Lipids detected in bone marrow fat of wild-type Wuzhishan pigs by negative-ion LC-MS

Marrow adipose tissue fills much of the cavity of long bones in adult mammals and sits among blood-forming cells. It was collected from 11-month-old female wild-type Wuzhishan pigs after a 24-hour fast, as controls for pigs lacking apolipoprotein E and the LDL receptor. Lipids were extracted with methyl tert-butyl ether and analysed by C30 reversed-phase LC-MS in negative-ion mode, which suits fatty acids, lysophospholipids and ceramides.

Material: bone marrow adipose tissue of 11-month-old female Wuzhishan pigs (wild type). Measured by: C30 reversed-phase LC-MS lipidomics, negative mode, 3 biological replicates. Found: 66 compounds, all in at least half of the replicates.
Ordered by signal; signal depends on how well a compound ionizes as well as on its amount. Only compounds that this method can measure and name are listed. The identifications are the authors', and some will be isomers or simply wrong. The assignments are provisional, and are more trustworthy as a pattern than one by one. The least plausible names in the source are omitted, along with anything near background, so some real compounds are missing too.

1. Oleic acid
2. LPE 20:4
3. Arachidonic acid
4. LPC 18:2
5. Cer 18:1;O2/16:0
6. Cer 18:1;O2/24:1
7. TG 18:0_18:1_18:1
8. Docosapentaenoic acid
9. Stearic acid
10. LPE 18:1
11. Cer 18:1;O2/24:0
12. LPC 16:0
13. FA 20:2
14. LPC 18:1
15. Gb3 18:1;O2/16:0
16. Adrenic acid
17. LPC 20:4
18. Gondoic acid
19. Palmitic acid
20. Cer 18:1;O2/18:0
21. Cholesterol sulfate
22. MG 18:0
23. Cer 18:1;O2/22:0
24. CL 18:2_18:2_18:2_18:2
25. LPE 22:4
26. Cer 18:1;O2/23:0
27. MG 16:0
28. Cer 18:1;O2/20:0
29. LPE P-16:0
30. HexCer 18:1;O2/16:0
31. DG 18:1_18:1
32. Dihomo-gamma-linolenic acid
33. PE P-18:1/22:6
34. LPE 16:0
35. LPC 20:3
36. Cer 18:0;O2/16:0
37. GM3 18:1;O2/16:0
38. PE P-16:0/16:1
39. DG 16:0_18:0
40. DG 18:1_18:2
41. DG 16:1_18:1
42. PE P-18:0_20:4
43. LPC P-16:0
44. LPI 20:4
45. Palmitoleic acid
46. LPC 22:5
47. DG 18:0_18:1
48. Docosahexaenoic acid
49. DG 18:0_18:0
50. LPE 22:6
51. LPC P-18:0
52. LPC O-16:0
53. LPC 16:1
54. LPC O-18:0
55. PE P-18:0/20:5
56. CAR 16:0 [seen in 2 of 3]
57. PE 16:0_22:6
58. LPE 16:1
59. CAR 18:1 [seen in 2 of 3]
60. Cer 18:0;O2/22:0
61. PE P-18:0/22:6
62. FA 24:1
63. Myristic acid
64. LPC 22:6
65. Behenic acid
66. Palmitoylethanolamide

Oleic acid leads, and ceramides (16:0, 24:1, 24:0), globotriaosylceramide and arachidonoyl lysophosphatidylethanolamine stand out. Marrow fat is hard to separate from haematopoietic and blood cells, which likely add membrane and sphingolipid signal. Tetralinoleoyl cardiolipin, a mitochondrial lipid, is also detected.